**Pyridoxine**

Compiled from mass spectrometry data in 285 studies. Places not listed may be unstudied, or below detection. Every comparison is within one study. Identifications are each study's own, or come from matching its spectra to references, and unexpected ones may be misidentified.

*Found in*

- feces (Mus musculus) [40 studies]
- feces (Homo sapiens) [21 studies]
- cecal contents (Gallus gallus) [6 studies]
- cecal contents (Mus musculus) [6 studies]
- rumen fluid (Bos taurus) [5 studies]
- colon contents (Mus musculus) [5 studies]
- urine (Homo sapiens) [4 studies]
- blood serum (Mus musculus) [4 studies]
- root (Glycine max) [3 studies]
- RAW264.7 cells (Mus musculus) [3 studies]
- bone marrow-derived macrophages (Mus musculus) [3 studies]
- feces (Rattus norvegicus) [3 studies]
- blood serum (Rattus norvegicus) [3 studies]
- feces (Sus scrofa) [3 studies]
- leaf (Camellia sinensis) [2 studies]
- seed (Chenopodium quinoa) [2 studies]
- needle (Cryptomeria fortunei) [2 studies]
- HEK293 cells (Homo sapiens) [2 studies]
- blood plasma (Homo sapiens) [2 studies]
- HepG2 cells (Homo sapiens) [2 studies]
- AGS cells (Homo sapiens) [2 studies]
- saliva (Homo sapiens) [2 studies]
- blood plasma (Mus musculus) [2 studies]
- liver (Mus musculus) [2 studies]
- embryonic fibroblasts (Mus musculus) [2 studies]
- grain (Oryza sativa) [2 studies]
- cecal contents (Rattus norvegicus) [2 studies]
- seed (Amaranthus cruentus) [1 study]
- hindgut (Apis mellifera) [1 study]
- leaf (Arabidopsis lyrata) [1 study]
- whole plant (Arabidopsis thaliana) [1 study]
- leaf (Arrhenatherum elatius) [1 study]
- fine root (Arrhenatherum elatius) [1 study]
- mycelium (Aspergillus fumigatus) [1 study]
- fruiting body (Auricularia heimuer) [1 study]
- leaf (Avena sativa) [1 study]
- coelomic fluid (Azumapecten farreri) [1 study]
- taproot (Beta vulgaris) [1 study]
- midgut (Bombyx mori) [1 study]
- whole larva (Bombyx mori) [1 study]
- liver (Bos grunniens) [1 study]
- mammary epithelial cells (Bos taurus) [1 study]
- mesophyll cells (Brassica napus) [1 study]
- leaf (Bromus erectus) [1 study]
- fine root (Bromus erectus) [1 study]
- cultured cells (Candida albicans) [1 study]
- cultured cells (Candida glabrata) [1 study]
- inflorescence (Cannabis sativa) [1 study]
- rumen fluid (Capra hircus) [1 study]
- cultured cells (Chaetoceros affinis) [1 study]
- seed (Chenopodium album) [1 study]
- seed (Chenopodium formosanum) [1 study]
- fruit pith (Citrus reticulata) [1 study]
- pistil (Clematis) [1 study]
- CHO cells (Cricetulus griseus) [1 study]
- root (Cucurbita pepo) [1 study]
- hindgut (Cyprinus carpio) [1 study]
- hindgut (Cyprinus carpio with Aeromonas hydrophila) [1 study]
- mycelium (Cytospora chrysosperma) [1 study]
- xylem (Dalbergia odorifera) [1 study]
- tuber (Dioscorea polystachya) [1 study]
- cultured cells (Euglena gracilis) [1 study]
- blood serum (Felis catus) [1 study]
- feces (Felis catus) [1 study]
- leaf (Festuca rubra) [1 study]
- fine root (Festuca rubra) [1 study]
- root (Fragaria x ananassa) [1 study]
- fruit (Fragaria x ananassa) [1 study]
- jejunal contents (Gallus gallus) [1 study]
- tuber (Gastrodia elata with Heyndrickxia coagulans) [1 study]
- leaf (Geranium pratense) [1 study]
- fine root (Geranium pratense) [1 study]
- leaf (Ginkgo biloba) [1 study]
- fermented soybean (Glycine max) [1 study]
- seed (Glycine max) [1 study]
- stem (Glycine max) [1 study]
- cultured cells (Hannaella zeae) [1 study]
- liver (Homo sapiens) [1 study]
- T47D cells (Homo sapiens) [1 study]
- NCI-H28 cells (Homo sapiens) [1 study]
- H1792 cells (Homo sapiens) [1 study]
- bronchoalveolar lavage fluid (Homo sapiens) [1 study]
- HK-2 cells (Homo sapiens) [1 study]
- U2OS cells (Homo sapiens) [1 study]
- THLE-2 cells (Homo sapiens) [1 study]
- skin fibroblasts (Homo sapiens) [1 study]
- A549 cells (Homo sapiens) [1 study]
- A549 cells (Homo sapiens with Alphainfluenzavirus influenzae) [1 study]
- glioma cells (Homo sapiens) [1 study]
- biliary organoids (Homo sapiens) [1 study]
- Hep3B cells (Homo sapiens) [1 study]
- colon (Homo sapiens) [1 study]
- corneal epithelial cells (Homo sapiens) [1 study]
- corneal epithelial cells (Homo sapiens with Panax notoginseng) [1 study]
- A2780/DDP cells (Homo sapiens) [1 study]
- Ramos cells (Homo sapiens) [1 study]
- B cells (Homo sapiens with Human gammaherpesvirus 4) [1 study]
- PC-3M cells (Homo sapiens) [1 study]
- MIA PaCa-2 cells (Homo sapiens) [1 study]
- SCC13 cells (Homo sapiens) [1 study]
- MCF-7 cells (Homo sapiens) [1 study]
- MDA-MB-231 cells (Homo sapiens) [1 study]
- NCI-H295R cells (Homo sapiens) [1 study]
- H9 embryonic stem cells (Homo sapiens) [1 study]
- ascending aorta (Homo sapiens) [1 study]
- Panc 10.05 cells (Homo sapiens) [1 study]
- ISE6 cells (Ixodes scapularis) [1 study]
- ISE6 cells (Ixodes scapularis with Anaplasma phagocytophilum) [1 study]
- ISE6 cells (Ixodes scapularis with Borrelia burgdorferi) [1 study]
- ISE6 cells (Ixodes scapularis with Rickettsia buchneri) [1 study]
- leaf (Kandelia obovata) [1 study]
- cultured cells (Klebsiella pneumoniae) [1 study]
- leaf (Knautia arvensis) [1 study]
- fine root (Knautia arvensis) [1 study]
- leaf (Lathyrus pratensis) [1 study]
- fine root (Lathyrus pratensis) [1 study]
- leaf (Lotus corniculatus) [1 study]
- fine root (Lotus corniculatus) [1 study]
- bud (Lycium barbarum) [1 study]
- seed (Medicago truncatula) [1 study]
- leaf (Medicago x varia) [1 study]
- fine root (Medicago x varia) [1 study]
- bone marrow mesenchymal stromal cells (Mus musculus) [1 study]
- intestinal contents (Mus musculus) [1 study]
- chondrocytes (Mus musculus) [1 study]
- feces (Mus musculus with Romboutsia ilealis) [1 study]
- B16 cells (Mus musculus) [1 study]
- tumor-associated macrophages (Mus musculus) [1 study]
- group 2 innate lymphoid cells (Mus musculus) [1 study]
- jejunum (Mus musculus) [1 study]
- feces (Mus musculus with Limosilactobacillus fermentum) [1 study]
- colon (Mus musculus) [1 study]
- intestine (Mus musculus) [1 study]
- colonic contents (Mus musculus) [1 study]
- gut contents (Mus musculus) [1 study]
- NIH-3T3 cells (Mus musculus) [1 study]
- embryonic stem cells (Mus musculus) [1 study]
- induced renal tubular epithelial cells (Mus musculus) [1 study]
- mIMCD-3 cells (Mus musculus) [1 study]
- peritoneal macrophages (Mus musculus) [1 study]
- leaf (Nicotiana tabacum) [1 study]
- cultured cells (Nostoc sp.) [1 study]
- liver (Oncorhynchus mykiss) [1 study]
- blood serum (Oreochromis niloticus) [1 study]
- seed (Oryza sativa) [1 study]
- rumen fluid (Ovis aries) [1 study]
- colonic contents (Ovis aries) [1 study]
- feces (Ovis aries) [1 study]
- rumen contents (Ovis aries) [1 study]
- rhizome (Paris fargesii) [1 study]
- rhizome (Paris forrestii) [1 study]
- rhizome (Paris polyphylla) [1 study]
- rhizome (Paris polyphylla var. yunnanensis) [1 study]
- hemolymph (Plagiodera versicolora) [1 study]
- leaf (Plantago lanceolata) [1 study]
- fine root (Plantago lanceolata) [1 study]
- leaf (Plantago media) [1 study]
- fine root (Plantago media) [1 study]
- leaf (Populus deltoides) [1 study]
- phloem (Populus deltoides) [1 study]
- leaf (Ranunculus acris) [1 study]
- fine root (Ranunculus acris) [1 study]
- urine (Rattus norvegicus) [1 study]
- blood plasma (Rattus norvegicus) [1 study]
- INS-1 cells (Rattus norvegicus) [1 study]
- CTX TNA2 cells (Rattus norvegicus) [1 study]
- NRK-49F cells (Rattus norvegicus) [1 study]
- cultured cells (Saccharomyces cerevisiae) [1 study]
- flower (Salix songarica) [1 study]
- leaf (Salix songarica) [1 study]
- intestinal contents (Siniperca chuatsi) [1 study]
- tuber (Solanum tuberosum) [1 study]
- leaf (Solanum tuberosum) [1 study]
- seed (Sorghum bicolor) [1 study]
- root (Sorghum bicolor) [1 study]
- cultured cells (Staphylococcus aureus) [1 study]
- cultured cells (Streptococcus pneumoniae) [1 study]
- colon contents (Sus scrofa) [1 study]
- cecal content (Sus scrofa) [1 study]
- leaf (Taraxacum officinale) [1 study]
- fine root (Taraxacum officinale) [1 study]
- larva (Thitarodes xiaojinensis with Ophiocordyceps sinensis) [1 study]
- feces (Trachemys scripta elegans) [1 study]
- leaf (Trisetum flavescens) [1 study]
- fine root (Trisetum flavescens) [1 study]
- anther (Triticum aestivum with Fusarium graminearum) [1 study]
- leaf (Triticum aestivum) [1 study]
- bloodstream form (Trypanosoma brucei) [1 study]
- leaf (Vicia cracca) [1 study]
- fine root (Vicia cracca) [1 study]
- leaf (Vitex negundo) [1 study]
- cane (Vitis vinifera) [1 study]
- leaf (Vitis vinifera) [1 study]
- leaf (Zea mays) [1 study]
- fermented mung bean sour liquid (microbial community with Vigna radiata) [1 study]
- compost (microbial community) [1 study]
- rhizosphere soil (microbial community with Zea mays) [1 study]
- fermented soybean (microbial community with Glycine max) [1 study]
- fermented vegetable (microbial community with Brassica napus with Allium chrysanthum) [1 study]

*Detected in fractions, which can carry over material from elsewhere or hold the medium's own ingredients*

- cultured cells, culture medium (Enterococcus faecium) [2 studies]
- cell suspension culture, soluble fraction (Arabidopsis thaliana) [1 study]
- cultured cells, culture medium (Bifidobacterium longum) [1 study]
- root apoplastic fluid, culture medium (Brassica rapa with Pseudomonas sp.) [1 study]
- root exudates (Brassica rapa) [1 study]
- flower, culture medium (Dendrobium officinale) [1 study]
- cultured cells, culture medium (Enterococcus faecalis) [1 study]
- cultured cells, culture medium (Escherichia coli) [1 study]
- culture medium (Escherichia coli) [1 study]
- adipocytes, culture medium (Homo sapiens) [1 study]
- gastric cancer organoids, culture medium (Homo sapiens) [1 study]
- Caco-2 cells, culture medium (Homo sapiens) [1 study]
- HepG2 cells, culture medium (Homo sapiens) [1 study]
- HCE-T cells, culture medium (Homo sapiens) [1 study]
- hepatocytes, culture medium (Homo sapiens) [1 study]
- cultured cells, culture medium (Lacticaseibacillus rhamnosus) [1 study]
- cultured cells, culture medium (Limosilactobacillus fermentum) [1 study]
- bone marrow-derived macrophages, culture medium (Mus musculus) [1 study]
- MSIE cells, culture medium (Mus musculus) [1 study]
- adipocytes differentiated from stromal vascular cells, culture medium (Mus musculus) [1 study]
- root, root exudates (Musa acuminata) [1 study]
- cultured cells, culture medium (Rhizopus microsporus) [1 study]
- cultured cells, culture medium (Saccharomyces cerevisiae) [1 study]
- cultured cells, culture medium (Staphylococcus epidermidis) [1 study]
- cultured cells, culture medium (Staphylococcus saprophyticus) [1 study]
- cultured cells, culture medium (Streptomyces sp. HU2014) [1 study]
- seawater, dissolved fraction (microbial community) [1 study]
- synthetic bacterial community culture, culture medium (microbial community) [1 study]
- gut microbiome culture, culture medium (microbial community) [1 study]
- coral reef seawater, dissolved fraction (microbial community) [1 study]
- biological soil crust, soil water (microbial community) [1 study]

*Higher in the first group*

- Fusarium graminearum co-culture 24 h vs 0 h, in anthers of Triticum aestivum plants at flowering: 3.1× (n=3)
- co-housed with pet store mice (4 weeks) vs specific pathogen-free, BALB/c, in blood serum of BALB/c mice: 2.8× (n=6)
- S-MGB-234 (0.8 µM, 8 h) vs DMSO vehicle, in cultured bloodstream-form Trypanosoma brucei brucei Lister 427: 7.2× (n=4)
- M-CSF vs GM-CSF differentiation (7 days), in bone marrow-derived macrophages of C57BL/6J mice: 47× (n=6)
- LPS-induced acute lung injury vs control, in cecal contents of male Sprague-Dawley rats: 5.2× (n=6)
- PKA inhibited vs control, day 3 of stationary-phase culture, in Saccharomyces cerevisiae cells expressing analog-sensitive PKA: 2.3× (n=4)
- 12 h after re-feeding vs day 6 stationary phase, control, in Saccharomyces cerevisiae cells expressing analog-sensitive PKA: 3.1× (n=4)
- preventive D-lactate-free probiotic vs none, both with DSS colitis, in feces of adult C57BL/6J mice: 2.4× (n=10)
- therapeutic D-lactate-free probiotic vs none, both with DSS colitis, in feces of adult C57BL/6J mice: 2.2× (n=10)
- Hypsizygus marmoreus vs none, both on a high-fat diet, in feces of mice: 2.2× (n=5)
- black rice varieties vs brown rice varieties, in mature unmilled grains of Asian rice (Oryza sativa) varieties: 3.4× (n=4)
- red rice varieties vs brown rice varieties, in mature unmilled grains of Asian rice (Oryza sativa) varieties: 2.4× (n=4)
- cholecystectomy vs sham operation (6 weeks after surgery), in jejunum of C57BL/6 mice: 2.1× (n=8)
- glutinous cultivar GJH1 vs non-glutinous cultivar BTx623, in developing grains of Sorghum bicolor 32 days after flowering: 1.8× (n=3)

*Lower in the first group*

- day 6 stationary phase vs exponential growth, control, in Saccharomyces cerevisiae cells expressing analog-sensitive PKA: 5× (n=4)
- spxB mutant vs wild type, in Streptococcus pneumoniae D39 cells grown in chemically defined medium: 1.7× (n=6)
- 90 vs 30 days after pollination, in embryos of developing Juglans mandshurica fruit: 15× (n=3)
- high vs low susceptibility to doxorubicin-induced heart failure, both doxorubicin-treated, in feces of doxorubicin-treated rats: 2.7× (n=7)
- podophyllotoxin vs control, in colonic feces of Sprague-Dawley rats: 2.9× (n=7)
- DSS-induced colitis vs untreated control, in feces of adult C57BL/6J mice: 2.2× (n=8)
- high-fat diet vs control diet, in feces of mice: 39× (n=3)
- antibiotic treatment vs untreated, in feces of female C57BL/6J mice: 5.4× (n=8)
- PEG-6000 osmotic stress (48 h) vs before treatment, in leaves of Zea mays B73 seedlings: 2.1× (n=3)
- PEG-6000 osmotic stress (96 h) vs before treatment, in leaves of Zea mays B73 seedlings: 3.6× (n=3)
- esca scorched vs chlorotic leaves, in leaves of field-grown Vitis vinifera 'Malvasia Fina' vines: 1.6× (n=6)
- 6 months vs 0 months of storage at 2 °C, cultivar Yanshanzaofeng, in kernels of Chinese chestnut (Castanea mollissima) nuts stored at 2 °C: 2.4× (n=3)
- M1 polarization with LPS ± IFN-γ (12 h) vs unpolarized, in thioglycolate-elicited peritoneal macrophages of mice, adherence-purified in culture: 2.4× (n=6)
- 28 vs 14 days after flowering, cultivar 9311, in developing grains of field-grown Oryza sativa: 1.5× (n=4)
- 42 vs 28 days after flowering, cultivar Nipponbare, in developing grains of field-grown Oryza sativa: 1.7× (n=4)
- 28 vs 14 days after flowering, cultivar Qingfengai, in developing grains of field-grown Oryza sativa: 1.7× (n=4)
- 42 vs 28 days after flowering, cultivar Qingfengai, in developing grains of field-grown Oryza sativa: 4.5× (n=4)
- 120 d storage at 5 °C vs at harvest, in taproots of greenhouse-grown sugarbeet (Beta vulgaris) plants: 1.5× (n=6)
- 120 d storage at 12 °C vs at harvest, in taproots of greenhouse-grown sugarbeet (Beta vulgaris) plants: 1.9× (n=6)
- cigarette smoke exposure vs none, 9 weeks, in urine of Sprague-Dawley rats: 2× (n=10)